# Metabolite changes in axolotl forelimb tissue 6 days after amputation

Juvenile axolotls (Ambystoma mexicanum) had their forelimbs amputated at mid-zeugopod level. Six days later, at the apical epidermal cap stage, the distal 1 mm of the stump was collected and compared with the same region of uninjured limbs by untargeted liquid chromatography–mass spectrometry. At this stage the wound is covered by a specialized epidermis, and the tissue beneath undergoes histolysis and dedifferentiation before a blastema forms.

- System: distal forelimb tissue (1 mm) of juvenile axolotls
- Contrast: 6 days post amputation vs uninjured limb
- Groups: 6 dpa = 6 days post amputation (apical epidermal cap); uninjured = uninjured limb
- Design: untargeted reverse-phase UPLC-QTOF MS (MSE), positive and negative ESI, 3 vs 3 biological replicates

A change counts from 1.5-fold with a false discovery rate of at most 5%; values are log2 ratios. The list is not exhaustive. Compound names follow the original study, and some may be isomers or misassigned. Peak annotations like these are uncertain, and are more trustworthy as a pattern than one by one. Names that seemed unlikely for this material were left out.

Of 9 compounds compared, 1 was higher and 1 lower in “6 dpa” than in “uninjured”.

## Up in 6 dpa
- Phosphate	+0.9

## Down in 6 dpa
- Glutathione disulfide	-1.4

Free phosphate is higher at 6 days after amputation, and glutathione disulfide, the oxidized form of glutathione, is lower. Only a small set of identified compounds was compared, so these two shifts give a narrow view of the tissue's metabolism. The stump also differs from intact limb in cell makeup: it has a wound epidermis and infiltrating leukocytes, and muscle is breaking down.